Lipids detected in mouse liver by negative-mode reversed-phase LC-MS/MS

Livers from 8-week-old male C57BL/6J mice were extracted with a single-phase methanol/chloroform solvent. The extracts were profiled by reversed-phase liquid chromatography with collision-induced dissociation tandem mass spectrometry in negative ion mode.

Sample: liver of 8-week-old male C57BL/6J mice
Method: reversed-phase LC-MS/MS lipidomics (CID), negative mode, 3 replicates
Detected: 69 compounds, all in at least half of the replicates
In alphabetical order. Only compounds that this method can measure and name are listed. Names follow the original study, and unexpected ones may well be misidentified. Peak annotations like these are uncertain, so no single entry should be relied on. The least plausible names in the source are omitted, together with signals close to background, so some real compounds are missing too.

BA 24:1;O3;T
Cer 18:0;O2/22:0
Cer 18:0;O2/24:0
Cer 18:1;O2/20:0
Cer 18:1;O2/22:0
Cer 18:1;O2/23:0
Cer 18:1;O2/24:0
Cer 18:1;O2/24:1
Cer 18:2;O2/22:0
Cer 18:2;O2/24:1
CL 18:1_18:1_18:2_18:2
CL 18:1_18:2_18:2_18:2
CL 18:2_18:2_18:2_18:2
FA 20:5
HexCer 18:1;O2/24:1
HexCer 40:1;O2
LPC 17:0
LPC 18:1
LPC 18:2
LPC 20:3
LPC 20:4
LPC 20:5
LPC 22:6
LPE 18:0
LPE 18:1
LPE 18:2
LPE 20:3
LPI 18:0
LPI 18:1
LPI 18:2
PC 16:0_18:2
PC 16:0_20:4
PC 16:0_22:6
PC 16:1_18:2
PC 16:1_22:6
PC 18:0_18:0
PC 18:0_20:2
PC 18:0_20:3
PC 18:0_20:4
PC 18:1_18:2
PC 18:2_20:4
PE 16:0_18:2
PE 16:0_20:4
PE 16:0_22:6
PE 18:0_18:2
PE 18:0_20:1
PE 18:0_20:3
PE 18:0_22:5
PE 18:1_18:2
PE O-16:1_22:4
PE O-18:1_20:4
PG 16:0_18:2
PG 18:0_18:2
PI 16:0_18:2
PI 16:0_20:3
PI 17:0_20:4
PI 18:0_20:3
PI 18:0_22:4
PI 18:0_22:5
PI 18:0_22:6
PI 18:1_18:1
PS 16:0_22:6
PS 18:0_20:3
PS 18:0_22:6
SM 18:1;O2/22:0
SM 18:1;O2/23:0
SM 18:1;O2/24:0
SM 18:1;O2/24:1
UDP-N-acetylglucosamine

Phospholipids with linoleoyl (18:2) and arachidonoyl (20:4) chains are common, and the cardiolipins are rich in 18:2, matching the tetralinoleoyl pattern of mitochondrial cardiolipin. A taurine-conjugated bile acid and very-long-chain ceramides and sphingomyelins are also detected.